== Negative-mode metabolite profile of feces from healthy C57BL/6 mice ==

Fecal pellets were collected from untreated C57BL/6 mice. They served as the healthy controls in a study of chronic dextran sulfate sodium (DSS) colitis and its treatment with extracellular vesicles from Bacillus subtilis strain 168. Metabolites were extracted in methanol/water and surveyed by untargeted reversed-phase LC-MS in negative ion mode, with names assigned by database matching.

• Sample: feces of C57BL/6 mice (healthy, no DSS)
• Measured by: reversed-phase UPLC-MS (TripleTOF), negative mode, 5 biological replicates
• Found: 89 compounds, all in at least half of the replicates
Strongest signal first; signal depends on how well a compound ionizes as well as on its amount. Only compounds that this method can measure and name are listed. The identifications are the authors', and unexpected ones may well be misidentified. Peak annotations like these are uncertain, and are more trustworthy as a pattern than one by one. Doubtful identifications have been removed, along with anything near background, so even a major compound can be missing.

• LPE 16:0
• Arachidonic acid
• LPE 18:0
• 12alpha-Hydroxy-3-oxo-5beta-cholanoic acid
• LPE 18:1
• FA 20:3
• 3-Oxocholic acid
• Docosapentaenoic acid
• FA 22:4
• LPE 18:2
• Lithocholic acid
• 7-Ketolithocholic acid
• FA 22:5
• EPA
• Dodecanedioic acid
• LPE 16:1
• Enterolactone
• Pantothenic acid
• Phenylalanine
• 5-Hydroxyindoleacetic acid
• Sebacic acid
• Azelaic acid
• N-Acetylneuraminic acid
• Arachidic acid
• Undecanedioic acid
• N-Oleoylglycine
• PG 30:0
• Glutamic acid
• Hexadecanedioic acid
• PG 32:1
• N-Acetylmuramic acid
• Dihydroferulic acid
• Pseudouridine
• 13-HODE
• Glu-Phe
• Indole-3-carboxaldehyde
• Behenic acid
• Suberic acid
• LPC 20:4
• Hypoxanthine
• 9S,10R-DiHOME
• 4-Pyridoxic acid
• Tetradecanedioic acid
• Galacturonic acid
• Glu-Leu
• 2-Hydroxy-3-methylpentanoic acid
• Val-Ile
• Glu-Val
• Riboflavin
• UMP
• N-Acetylmethionine
• Uracil
• Tyr-Glu
• Stercobilin
• Leu-Glu
• Deoxyuridine
• Phe-Pro
• N-Palmitoylglycine
• N-Acetyltyrosine
• Leu-Leu
• Glu-Met
• Glycerophosphoinositol
• N-Acetylphenylalanine
• Leu-Ile
• Lactic acid
• Glucose
• PE 34:0
• Phe-Ile
• Glu-Glu
• GMP
• Leu-Phe
• N-Glycolylneuraminic acid
• Thr-Pro
• Uric acid
• Pyroglutamylisoleucine
• Phenol sulfate
• N-Acetylvaline
• Malic acid
• Glyceric acid
• Val-Pro
• Gly-Phe
• 2-Hydroxyglutaric acid
• Adenosine
• Gly-Lys
• Phenylacetylglutamine
• Homovanillic acid
• Enterodiol
• 4-Hydroxyphenyllactic acid
• Indolelactic acid

Lysophosphatidylethanolamines, free long-chain fatty acids and secondary or oxidized bile acids such as lithocholic, 7-ketolithocholic and 3-oxocholic acids lead the list, which fits the lipid and bile acid load of mouse feces. Microbial products are also present, including enterolactone and enterodiol from dietary lignans, stercobilin from heme breakdown, and bacterial cell wall and phosphatidylglycerol species.